**Metabolites in wild-type tomato (Micro-Tom) flower bud ovaries two days before anthesis**

Ovaries were taken from flower buds of the dwarf tomato cultivar Micro-Tom two days before the flowers opened. At this stage the ovary has not been pollinated and is not yet growing into a fruit. The extracts were derivatised and profiled by gas chromatography–mass spectrometry, which covers sugars, organic acids, amino acids and some sterols and lipids.

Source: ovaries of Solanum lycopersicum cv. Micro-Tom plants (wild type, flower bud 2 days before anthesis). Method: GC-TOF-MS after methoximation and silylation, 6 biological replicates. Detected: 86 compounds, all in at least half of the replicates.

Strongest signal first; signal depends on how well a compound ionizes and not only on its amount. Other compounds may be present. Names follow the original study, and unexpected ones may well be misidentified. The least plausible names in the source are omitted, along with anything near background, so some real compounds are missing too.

1. Malic acid
2. Phosphate
3. Quinic acid
4. myo-Inositol
5. Galactinol
6. Glutamine
7. Fructose
8. Serine
9. GABA
10. Glucuronic acid
11. Pyroglutamic acid
12. Shikimic acid
13. Galactonic acid
14. Citric acid
15. Glucaric acid
16. beta-Alanine
17. Linoleic acid
18. Alanine
19. Asparagine
20. 3-Caffeoylquinic acid
21. Aspartic acid
22. Threonine
23. Phenylalanine
24. Glucose 6-phosphate
25. Isocitric acid
26. Xylose
27. Valine
28. Gluconic acid
29. Serotonin
30. Glucose
31. Fumaric acid
32. alpha-Linolenic acid
33. Glutamic acid
34. Sucrose
35. Fructose 6-phosphate
36. 2-Oxoglutaric acid
37. Glycerol 3-phosphate
38. Spermidine
39. Dihydrouracil
40. Nicotianamine
41. Lactic acid
42. Isoleucine
43. Leucine
44. myo-Inositol 1-phosphate
45. Aconitic acid
46. Lysine
47. Glycerol
48. Threonic acid
49. Galacturonic acid
50. Arabinose
51. Glycine
52. Tryptamine
53. 3-Cyanoalanine
54. Ribose
55. Tyrosine
56. Tryptophan
57. Glyceric acid
58. beta-Sitosterol
59. Proline
60. Mannose
61. Gluconolactone
62. Uracil
63. Pipecolic acid
64. Nicotinic acid
65. Glycolic acid
66. Stigmasterol
67. 3-Amino-2-piperidone
68. alpha-Tocopherol
69. Ornithine
70. 1,3-Diaminopropane
71. Palmitic acid
72. Raffinose
73. Caffeic acid
74. Succinic acid
75. Methionine
76. Phytol
77. Homoserine
78. Cystine
79. Histidine
80. Allantoin
81. Putrescine
82. Glutaric acid
83. Cysteine
84. Urea
85. Trehalose
86. Sinapic acid

Malic acid, phosphate, quinic acid, myo-inositol, galactinol and glutamine lead the list, with fructose close behind. Sucrose and glucose rank much lower.